## Dissolved metabolites in seawater after incubation with the invasive encrusting alga Ramicrusta textilis

Ramicrusta textilis is an invasive encrusting red alga that overgrows corals on Caribbean reefs. Fragments collected near St. John in the U.S. Virgin Islands were held for eight hours in filtered offshore seawater under light. The water was then refiltered, acidified and concentrated on a hydrophobic solid-phase resin, and known compounds were quantified by targeted LC-MS/MS. In this study caffeine, best known as a plant alkaloid, emerged as a metabolite significantly released by this alga. The measured pool includes both algal exudates and dissolved organic matter already present in the seawater.

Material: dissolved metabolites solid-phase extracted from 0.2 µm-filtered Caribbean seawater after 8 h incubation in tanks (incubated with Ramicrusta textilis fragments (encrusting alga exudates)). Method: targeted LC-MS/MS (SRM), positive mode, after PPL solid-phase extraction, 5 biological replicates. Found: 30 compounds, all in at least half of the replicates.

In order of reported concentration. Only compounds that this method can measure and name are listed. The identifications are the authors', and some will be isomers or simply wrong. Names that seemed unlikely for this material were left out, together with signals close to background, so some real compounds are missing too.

rank,name,found in
1,Phenylalanine,5/5
2,Phycocyanobilin,4/5
3,Tryptophan,5/5
4,Glutathione disulfide,5/5
5,Caffeine,5/5
6,Asparagine,5/5
7,Leucine,4/5
8,Tyrosine,5/5
9,Adenine,5/5
10,Isoleucine,5/5
11,Kynurenine,5/5
12,Histamine,3/5
13,Valine,5/5
14,Aspartic acid,5/5
15,Aminobenzoic acid,5/5
16,Riboflavin,5/5
17,Alanine,4/5
18,NAD+,3/5
19,Adenosine,5/5
20,Proline,5/5
21,Deoxycytidine,4/5
22,Guanosine,5/5
23,5'-Methylthioadenosine,5/5
24,UMP,5/5
25,Arginine,3/5
26,Threonine,3/5
27,S-Adenosylhomocysteine,3/5
28,Biotin,3/5
29,Homarine,3/5
30,Methionine,3/5

Caffeine ranks among the five most abundant measured compounds in this incubation water. Other top compounds are phenylalanine, tryptophan, oxidized glutathione and the phycobilin chromophore phycocyanobilin, a light-harvesting pigment component of red algae and cyanobacteria.